## N-Acetylvaline

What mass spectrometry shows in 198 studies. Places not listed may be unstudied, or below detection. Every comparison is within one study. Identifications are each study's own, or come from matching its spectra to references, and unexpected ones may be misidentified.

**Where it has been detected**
* blood plasma (Homo sapiens)	21 studies
* feces (Mus musculus)	21 studies
* feces (Homo sapiens)	20 studies
* blood serum (Mus musculus)	19 studies
* blood serum (Homo sapiens)	12 studies
* cecal contents (Mus musculus)	8 studies
* urine (Homo sapiens)	7 studies
* blood serum (Rattus norvegicus)	6 studies
* colon contents (Mus musculus)	4 studies
* liver (Mus musculus)	4 studies
* cecal contents (Gallus gallus)	3 studies
* blood plasma (Mus musculus)	3 studies
* colon (Mus musculus)	3 studies
* cecal contents (Rattus norvegicus)	3 studies
* blood serum (Sus scrofa)	3 studies
* rumen fluid (Bos taurus)	2 studies
* blood serum (Capra hircus)	2 studies
* intestinal contents (Mus musculus)	2 studies
* intestinal contents (Acrossocheilus fasciatus)	1 study
* liver (Bos grunniens)	1 study
* rumen fluid (Bos grunniens)	1 study
* rectal contents (Bos taurus)	1 study
* blood serum (Bos taurus)	1 study
* feces (Bos taurus)	1 study
* blood plasma (Capra hircus)	1 study
* rumen fluid (Capra hircus)	1 study
* feces (Capra hircus)	1 study
* feces (Cervus elaphus)	1 study
* hindgut (Cyprinus carpio)	1 study
* hindgut (Cyprinus carpio with Aeromonas hydrophila)	1 study
* whole body (Drosophila melanogaster)	1 study
* blood serum (Felis catus)	1 study
* feces (Felis catus)	1 study
* intestinal contents (Gallus gallus)	1 study
* cecum (Gallus gallus)	1 study
* jejunal contents (Gallus gallus)	1 study
* subcutaneous adipose tissue (Gallus gallus domesticus)	1 study
* HEK293 cells (Homo sapiens)	1 study
* liver (Homo sapiens)	1 study
* carotid atherosclerotic plaque (Homo sapiens)	1 study
* saliva (Homo sapiens)	1 study
* colostrum (Homo sapiens)	1 study
* AGS cells (Homo sapiens)	1 study
* kidney (Homo sapiens)	1 study
* colon (Homo sapiens)	1 study
* sputum (Homo sapiens)	1 study
* Ramos cells (Homo sapiens)	1 study
* PC-3M cells (Homo sapiens)	1 study
* skin (Homo sapiens)	1 study
* patient-derived xenograft tumor (Homo sapiens with Mus musculus)	1 study
* breast tumor (Homo sapiens)	1 study
* MCF-7 cells (Homo sapiens)	1 study
* MDA-MB-231 cells (Homo sapiens)	1 study
* glioblastoma xenograft (Homo sapiens with Mus musculus)	1 study
* colorectum (Homo sapiens)	1 study
* pancreas (Homo sapiens)	1 study
* Panc 10.05 cells (Homo sapiens)	1 study
* ISE6 cells (Ixodes scapularis)	1 study
* ISE6 cells (Ixodes scapularis with Anaplasma phagocytophilum)	1 study
* ISE6 cells (Ixodes scapularis with Borrelia burgdorferi)	1 study
* ISE6 cells (Ixodes scapularis with Rickettsia buchneri)	1 study
* forewing (Lycorma delicatula)	1 study
* seed (Medicago truncatula)	1 study
* intestinal contents (Micropterus salmoides)	1 study
* duodenal contents (Mus musculus)	1 study
* jejunal contents (Mus musculus)	1 study
* ileal contents (Mus musculus)	1 study
* feces (Mus musculus with Romboutsia ilealis)	1 study
* feces (Mus musculus with Chlamydia muridarum)	1 study
* heart left ventricle (Mus musculus)	1 study
* MSIE cells (Mus musculus)	1 study
* intestine (Mus musculus)	1 study
* lung (Mus musculus)	1 study
* colonic contents (Mus musculus)	1 study
* gut contents (Mus musculus)	1 study
* embryonic stem cells (Mus musculus)	1 study
* placenta (Mus musculus)	1 study
* fetal serum (Mus musculus)	1 study
* embryonic fibroblasts (Mus musculus)	1 study
* striatum (Mus musculus)	1 study
* heart (Mus musculus)	1 study
* brain (Mus musculus)	1 study
* grain (Oryza sativa)	1 study
* colonic contents (Ovis aries)	1 study
* feces (Ovis aries)	1 study
* feces (Panthera tigris altaica)	1 study
* cultured cells (Saccharomyces cerevisiae)	1 study
* intestinal contents (Siniperca chuatsi)	1 study
* blood plasma (Sus scrofa)	1 study
* feces (Sus scrofa)	1 study
* colon contents (Sus scrofa)	1 study
* heart (Sus scrofa)	1 study
* feces (Trachemys scripta elegans)	1 study
* fermented mung bean sour liquid (microbial community with Vigna radiata)	1 study
* compost (microbial community)	1 study

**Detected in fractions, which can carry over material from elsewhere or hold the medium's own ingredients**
* duodenum, mucus (Camelus bactrianus)	1 study
* jejunum, mucus (Camelus bactrianus)	1 study
* ileum, mucus (Camelus bactrianus)	1 study
* cultured cells, culture medium (Enterococcus faecalis)	1 study
* urine, extracellular vesicles (Homo sapiens)	1 study
* gastric cancer organoids, culture medium (Homo sapiens)	1 study
* Caco-2 cells, culture medium (Homo sapiens)	1 study
* cultured cells, culture medium (Klebsiella aerogenes)	1 study
* cultured cells, culture medium (Morganella morganii)	1 study
* cultured cells, culture medium (Proteus mirabilis)	1 study
* cultured cells, culture medium (Providencia stuartii)	1 study
* cultured cells, culture medium (Sphingomonas montis)	1 study
* synthetic bacterial community culture, culture medium (microbial community)	1 study

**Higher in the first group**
* serum of male Wistar rats; Xuanbai Chengqi Decoction vs no treatment, both after intratracheal LPS: 2.3-fold (n=6)
* colon of C57BL/6 mice; fisetin vs untreated, both with DSS-induced colitis: 3-fold (n=6)
* feces of mice; cefoperazone in drinking water vs clean water: 3.2-fold (n=5)
* feces of female C57BL/6J mice; antibiotic treatment vs untreated: quantified only in antibiotics (n=8)
* liver of adult male C57BL/6J mice; high-fat diet vs standard diet, NQO1 transgenic: 1.9-fold (n=5)

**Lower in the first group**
* blood serum of adult male C57BL/6J mice; high-fat diet vs standard diet, NQO1 transgenic: 1.6-fold (n=5)
* feces of Gansu red deer (Cervus elaphus kansuensis); wild vs captive red deer: 2-fold (n=6)
* surgically resected human kidney tissue from clear cell renal cell carcinoma patients; ccRCC tumour vs adjacent normal kidney: 1.9-fold (n=11)

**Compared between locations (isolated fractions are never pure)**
* Camelus bactrianus mucus; ileal vs duodenal Peyer's patches: 6.5-fold higher (n=6)